# PI 38:5

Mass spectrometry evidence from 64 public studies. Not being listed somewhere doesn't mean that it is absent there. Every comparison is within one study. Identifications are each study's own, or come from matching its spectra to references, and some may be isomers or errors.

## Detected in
  blood plasma (Homo sapiens)  8 studies
  blood serum (Homo sapiens)  4 studies
  heart (Mus musculus)  4 studies
  liver (Mus musculus)  4 studies
  blood serum (Mus musculus)  2 studies
  whole body (Anopheles coluzzii with Plasmodium falciparum)  1 study
  milk (Bos grunniens)  1 study
  blood serum (Bos taurus)  1 study
  milk (Bos taurus)  1 study
  milk (Bubalus bubalis)  1 study
  young adult (Caenorhabditis elegans)  1 study
  milk (Camelus bactrianus)  1 study
  blood serum (Canis lupus familiaris)  1 study
  lung (Canis lupus familiaris)  1 study
  lung (Canis lupus familiaris with Toxocara canis)  1 study
  semen (Capra hircus)  1 study
  milk (Capra hircus)  1 study
  larva (Danio rerio)  1 study
  brain (Eleutheronema tetradactylum)  1 study
  milk (Equus asinus)  1 study
  milk (Equus caballus)  1 study
  blood plasma (Gadus morhua)  1 study
  foreskin fibroblasts (Homo sapiens)  1 study
  MDA-MB-468 cells (Homo sapiens)  1 study
  Huh7 cells (Homo sapiens)  1 study
  skeletal muscle (Homo sapiens)  1 study
  iPSC-derived brain organoids (Homo sapiens)  1 study
  heart left ventricle (Homo sapiens)  1 study
  neuroblastoma PDX-derived organoid cells (Homo sapiens)  1 study
  A549 cells (Homo sapiens)  1 study
  A549 cells (Homo sapiens with Alphainfluenzavirus influenzae)  1 study
  breast milk (Homo sapiens)  1 study
  meningioma (Homo sapiens)  1 study
  milk (Homo sapiens)  1 study
  brain organoids (Homo sapiens)  1 study
  regulatory T cells (Homo sapiens)  1 study
  monocyte-derived macrophages (Homo sapiens with Mycobacterium tuberculosis)  1 study
  gastrocnemius muscle (Mus musculus)  1 study
  Kupffer cells (Mus musculus)  1 study
  4T1 tumor (Mus musculus)  1 study
  blood plasma (Mus musculus)  1 study
  C2C12 cells (Mus musculus)  1 study
  hepatocytes (Mus musculus)  1 study
  inner ear (Mus musculus)  1 study
  brown adipose tissue (Mus musculus)  1 study
  cerebral cortex (Mus musculus)  1 study
  alveolar macrophages (Mus musculus)  1 study
  ovary (Mytilus edulis)  1 study
  testis (Mytilus edulis)  1 study
  milk (Ovis aries)  1 study
  blood plasma (Rattus norvegicus)  1 study
  blood serum (Rattus norvegicus)  1 study
  intestine (Seriola dumerili)  1 study
  liver (Silurus meridionalis)  1 study
  blood serum (Sus scrofa)  1 study
  oocytes (Sus scrofa)  1 study
  milk (Sus scrofa)  1 study

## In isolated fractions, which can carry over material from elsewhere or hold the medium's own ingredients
  retina, photoreceptor outer segments (Danio rerio)  1 study
  liver, microsomes (Gadus morhua)  1 study
  glioblastoma stem cells, culture medium (Homo sapiens)  1 study
  glioblastoma stem cells, culture medium (Homo sapiens with Rattus norvegicus)  1 study
  hepatocytes, lipid droplets (Mus musculus)  1 study
  brain organoids, culture medium (Rattus norvegicus)  1 study

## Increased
  heart tissue of mice | two-hit HFpEF (high-fat diet + L-NAME) vs control | 1.5x (n=3)